Polar metabolites and lipids in mouse liver from a diet and ethanol model of fatty liver disease, HILIC positive ion mode

Mice received a control diet, a high-fat diet with ethanol exposure that models metabolic dysfunction-associated alcohol-related liver disease, or the same regimen together with a polyphenol-rich Penthorum chinense extract whose major constituents include gallic acid and pinocembrin. Liver tissue was extracted with methanol, acetonitrile and water, and compounds were separated by hydrophilic interaction chromatography and detected by untargeted mass spectrometry in positive ion mode. The list names the compounds reported across all animals together, without amounts.

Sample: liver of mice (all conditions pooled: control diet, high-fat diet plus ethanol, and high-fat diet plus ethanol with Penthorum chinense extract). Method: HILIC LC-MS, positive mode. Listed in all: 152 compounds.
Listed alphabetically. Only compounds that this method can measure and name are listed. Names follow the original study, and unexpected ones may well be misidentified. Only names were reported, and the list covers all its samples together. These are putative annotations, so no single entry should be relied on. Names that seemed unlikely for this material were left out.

  1-Methylguanine
  1-Methylguanosine
  1-Methylhistamine
  1-Methylhistidine
  1-Methylnicotinamide
  2-Aminobutyric acid
  3-Hydroxyisovalerylcarnitine
  3-Methylcytidine
  3-Methylglutarylcarnitine
  4'-Phosphopantothenic acid
  4-Guanidinobutanoic acid
  5'-Methylthioadenosine
  Adenine
  Adenosine
  ADMA
  ADP
  Alanine
  AMP
  Anserine
  Arginine
  Aspartic acid
  Betaine
  Biopterin
  CAR 14:0
  CAR 14:1
  CAR 16:0
  CAR 16:1
  CAR 18:1
  CAR 18:2
  CAR 20:4
  CAR 3:0
  CAR 4:0
  CAR 4:0;OH
  CAR 5:0
  CAR 6:0
  Carnitine
  CDP-choline
  CDP-ethanolamine
  Cer 18:1;O2/16:0
  Choline
  Creatinine
  Cysteine-glutathione disulfide
  Cytidine
  Cytosine
  Dihydrothymine
  Ergothioneine
  FMN
  Formiminoglutamic acid
  Glu-Ala
  Glutamine
  Glutarylcarnitine
  Glycerophosphocholine
  Glycerophosphoethanolamine
  Glycine
  GMP
  Guanidoacetic acid
  Guanine
  Guanosine
  Histidine
  Homoarginine
  Hypotaurine
  Hypoxanthine
  Inosine
  Leu-Ile
  Leucine
  LPC 14:0
  LPC 16:0
  LPC 16:1
  LPC 17:0
  LPC 18:0
  LPC 18:1
  LPC 18:2
  LPC 18:3
  LPC 20:4
  LPC 22:6
  LPC O-16:0
  LPC O-18:0
  LPC O-18:1
  LPC P-16:0
  LPE 16:0
  LPE 16:1
  LPE 18:0
  LPE 18:1
  LPI 18:0
  LPI 18:1
  LPI 18:2
  LPI 20:4
  Lysine
  Methionine
  N-Acetylarginine
  N1-Acetylspermidine
  N1-Methyl-2-pyridone-5-carboxamide
  N6,N6,N6-Trimethyllysine
  N6-Acetyllysine
  NAD+
  Nicotinic acid
  Ophthalmic acid
  Ornithine
  PC 14:0_16:0
  PC 16:0_20:4
  PC 18:0_20:4
  PC 18:0_22:6
  PC 18:1_18:1
  PC 34:3
  PC 36:5
  PC 38:4
  PC 38:7
  PC O-16:0/20:4
  PC O-16:0/22:6
  PC O-18:1_20:4
  PE 16:0_22:6
  PE 18:0_18:2
  PE 18:2_18:2
  PE 34:2
  Phe-Ala
  Phe-Arg
  Phe-Gly
  Phe-Pro
  Phosphocholine
  Pro-Gly
  Pro-Hyp
  Pro-Leu
  Pro-Pro
  Pro-Val
  Protoporphyrin IX
  Putrescine
  Pyridoxamine 5'-phosphate
  Riboflavin
  S-Adenosylhomocysteine
  S-Adenosylmethionine
  Sarcosine
  Serine
  Serotonin
  SM 18:1;O2/14:0
  SM 18:1;O2/18:0
  SM 34:1;O2
  SPB 18:0;O2
  Sphingosine
  Taurochenodeoxycholic acid
  Taurocholic acid
  Thiamine
  Thiamine pyrophosphate
  Threonine
  Trigonelline
  Tryptophan
  Tyrosine
  UDP
  Uridine
  Urocanic acid
  Val-Ala
  Val-Gly
  Xanthine

Acylcarnitines from short to long chains are prominent, alongside many lysophosphatidylcholines, phosphatidylcholines and sphingomyelins. Methyl-cycle intermediates (S-adenosylmethionine, S-adenosylhomocysteine, betaine, sarcosine, 5'-methylthioadenosine) and NAD+ with its breakdown products 1-methylnicotinamide and N1-methyl-2-pyridone-5-carboxamide are also represented. Ergothioneine and trigonelline are usually diet-derived.